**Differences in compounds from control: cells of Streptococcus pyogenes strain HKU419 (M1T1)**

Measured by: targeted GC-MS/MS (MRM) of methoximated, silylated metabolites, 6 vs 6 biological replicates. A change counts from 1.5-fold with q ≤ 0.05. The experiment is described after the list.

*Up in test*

| Metabolite | Factor | Replicates agreeing |
| --- | --- | --- |
| Lysine | 6.6x | 6/6 |
| Fructose 1-phosphate | 4.6x | 6/6 |
| Malic acid | 3.3x | 6/6 |

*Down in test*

| Name | Factor | Replicates agreeing |
| --- | --- | --- |
| Phosphoenolpyruvic acid | 34x | 6/6 |
| 2-Phosphoglyceric acid | 29x | 6/6 |
| 3-Phosphoglyceric acid | 25x | 6/6 |
| Pantothenic acid | 13x | 6/6 |
| Asparagine | 7.2x | 6/6 |
| Threonine | 5x | 6/6 |
| Thymine | 5x | 6/6 |
| Uridine | 4.4x | 6/6 |
| Ribose | 4.3x | 6/6 |
| Methionine | 1.8x | 6/6 |
| Pyruvic acid | 1.7x | 6/6 |
| Adenine | 1.6x | 5/5 |

What differed: pooled human serum vs RPMI 1640 medium. Streptococcus pyogenes (group A streptococcus) causes pharyngitis, invasive infections and sepsis, and HKU419 is a blood-culture isolate of the globally spread M1T1 clone. Bacteria grown overnight in rich broth were pelleted and resuspended either in pooled human serum, as a model of the bloodstream, or in RPMI 1640 medium. Cells were then quenched in ice-cold PBS, washed, extracted in cold methanol–water and analysed by targeted GC-MS/MS of derivatized metabolites.

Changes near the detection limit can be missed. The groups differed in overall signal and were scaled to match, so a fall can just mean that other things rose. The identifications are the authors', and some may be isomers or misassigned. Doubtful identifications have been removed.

The lower glycolytic intermediates phosphoenolpyruvate, 2-phosphoglycerate and 3-phosphoglycerate all fall roughly 25- to 34-fold in serum, and pantothenate also drops sharply. Lysine, fructose 1-phosphate and malate are higher. Washed pellets may still carry traces of serum components.